**N-Lactoyl-phenylalanine**

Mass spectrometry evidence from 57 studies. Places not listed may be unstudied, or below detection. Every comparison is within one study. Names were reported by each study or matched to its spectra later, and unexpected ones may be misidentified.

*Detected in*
  blood serum (Homo sapiens): 10 studies
  blood plasma (Homo sapiens): 9 studies
  blood serum (Mus musculus): 7 studies
  blood plasma (Mus musculus): 4 studies
  liver (Mus musculus): 3 studies
  blood plasma (Bos taurus): 2 studies
  liver (Bos grunniens): 1 study
  blood serum (Bos taurus): 1 study
  uterus (Capra hircus): 1 study
  hindgut (Cyprinus carpio): 1 study
  hindgut (Cyprinus carpio with Aeromonas hydrophila): 1 study
  intestinal contents (Cyprinus carpio): 1 study
  saliva (Homo sapiens): 1 study
  bronchoalveolar lavage fluid (Homo sapiens): 1 study
  platelets (Homo sapiens): 1 study
  biliary organoids (Homo sapiens): 1 study
  corneal epithelial cells (Homo sapiens): 1 study
  corneal epithelial cells (Homo sapiens with Panax notoginseng): 1 study
  urine (Homo sapiens): 1 study
  gastrocnemius muscle (Mus musculus): 1 study
  colon (Mus musculus): 1 study
  cecal content (Mus musculus): 1 study
  brain (Mus musculus): 1 study
  cecal contents (Rattus norvegicus): 1 study
  lung (Rattus norvegicus): 1 study
  blood plasma (Sus scrofa): 1 study
  cervix (Sus scrofa): 1 study

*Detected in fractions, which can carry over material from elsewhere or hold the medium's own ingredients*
  Ect1/E6E7 cells, culture medium (Homo sapiens with Gardnerella vaginalis): 1 study
  Ect1/E6E7 cells, culture medium (Homo sapiens with Lactobacillus crispatus): 1 study
  End1/E6E7 cells, culture medium (Homo sapiens): 1 study
  End1/E6E7 cells, culture medium (Homo sapiens with Gardnerella vaginalis): 1 study
  End1/E6E7 cells, culture medium (Homo sapiens with Lactobacillus crispatus): 1 study
  VK2/E6E7 cells, culture medium (Homo sapiens with Gardnerella vaginalis): 1 study
  VK2/E6E7 cells, culture medium (Homo sapiens with Lactobacillus crispatus): 1 study
  gastric cancer organoids, culture medium (Homo sapiens): 1 study
  Caco-2 cells, culture medium (Homo sapiens): 1 study
  cultured cells, culture medium (Lactobacillus crispatus): 1 study
  MSIE cells, culture medium (Mus musculus): 1 study

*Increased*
  cholecystectomy vs sham operation, 6 weeks after surgery — serum of C57BL/6 mice — 2.8x (n=6)
  carbapenem-susceptible K. pneumoniae sepsis vs culture-negative sepsis — serum of adult sepsis patients — 3x (n=15)
  carbapenem-resistant K. pneumoniae sepsis vs culture-negative sepsis — serum of adult sepsis patients — 2.9x (n=15)
  chronic kidney disease vs healthy — human serum — 1.6x (n=9)
  live L. crispatus (24 h) vs untreated — culture supernatant of human End1/E6E7 endocervical epithelial cells — 1.6x (n=3)
  antibiotic treatment vs untreated — feces of female C57BL/6J mice — quantified only in antibiotics (n=8)

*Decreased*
  Saccharomyces boulardii vs none, both with acute pancreatitis — blood serum of C57BL/6 mice with cerulein-induced acute pancreatitis — 1.6x (n=6)
  2 mM butyrate (2 days) vs untreated — culture medium (<3 kDa fraction) of immortalized mouse small intestinal epithelial (MSIE) cells — 1.5x (n=4)